Metformin versus untreated human HepG2 liver cancer cells in 5 mM glucose medium, 24 h

HepG2 hepatocellular carcinoma cells in 5 mM glucose DMEM were treated for 24 h with 2.5 mM metformin, a dose that slows proliferation without killing cells, and compared with untreated cells. Metformin inhibits mitochondrial complex I, which lowers respiration and shifts cellular energy status. Metabolites were measured by GC-MS.

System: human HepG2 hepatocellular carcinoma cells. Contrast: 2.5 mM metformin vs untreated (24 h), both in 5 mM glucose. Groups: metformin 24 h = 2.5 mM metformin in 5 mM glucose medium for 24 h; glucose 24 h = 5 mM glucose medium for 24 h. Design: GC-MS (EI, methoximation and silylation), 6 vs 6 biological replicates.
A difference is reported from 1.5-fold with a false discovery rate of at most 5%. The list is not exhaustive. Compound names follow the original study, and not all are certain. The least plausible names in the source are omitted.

Of 30 compounds tested, 1 was higher and 6 lower in “metformin 24 h” than in “glucose 24 h”.

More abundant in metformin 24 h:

| metabolite | fold | q |
| --- | --- | --- |
| Hypoxanthine | 4.4x | 4e-05 |

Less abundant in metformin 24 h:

| compound | fold | q |
| --- | --- | --- |
| Citric acid | 7.4x | 9e-07 |
| Malic acid | 4.7x | 3e-06 |
| Pantothenic acid | 3.4x | 9e-07 |
| AMP | 3.1x | 5e-05 |
| Threonine | 2.2x | 6e-05 |
| Phenylalanine | 1.5x | 9e-05 |

Both TCA-cycle acids in the list, citric and malic acid, fall, as do pantothenic acid (the vitamin precursor of coenzyme A) and AMP. Hypoxanthine is higher. Threonine and phenylalanine are modestly lower.